## Metabolites annotated in human urine from an older-adult dementia cohort by HILIC UPLC-MS (positive mode)

Spot urine was collected at recruitment from older adults enrolled in a longitudinal dementia biomarker cohort, which included people with Alzheimer's disease, people with mild cognitive impairment and cognitively unaffected controls. The samples were profiled by hydrophilic interaction liquid chromatography coupled to time-of-flight mass spectrometry in positive ion mode, which suits small polar and charged molecules. Annotations were made by matching retention time and fragmentation spectra to reference standards or spectral libraries.

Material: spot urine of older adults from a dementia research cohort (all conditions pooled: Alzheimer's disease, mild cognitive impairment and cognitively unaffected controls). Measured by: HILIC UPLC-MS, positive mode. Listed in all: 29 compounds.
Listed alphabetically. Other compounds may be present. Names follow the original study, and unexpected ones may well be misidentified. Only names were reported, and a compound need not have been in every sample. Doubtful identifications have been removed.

3-Methylhistidine
7-Methylguanine
ADMA
CAR 10:2
CAR 2:0
CAR 5:0
CAR 8:1
Creatine
Cytosine
Deoxycarnitine
Dimethylglycine
Glutarylcarnitine
Histidine
Hypoxanthine
Metformin
N-Acetylputrescine
N1-Methyl-4-pyridone-3-carboxamide
N2,N2-Dimethylguanosine
N6,N6,N6-Trimethyllysine
Pantothenic acid
Phenylalanine
Proline
Pseudouridine
Stachydrine
Thiamine
Tiglylcarnitine
Trigonelline
Trimethylamine N-oxide
Urocanic acid

Many of the names are small polar cations typical of urine, including several short- and medium-chain acylcarnitines, methylated amino acids such as 3-methylhistidine and trimethyllysine, and modified nucleosides such as pseudouridine and N2,N2-dimethylguanosine. Some compounds reflect diet or medication, not endogenous metabolism: trigonelline and stachydrine come from plant foods, and metformin is a glucose-lowering drug taken by some participants. N1-methyl-4-pyridone-3-carboxamide is a breakdown product of nicotinamide.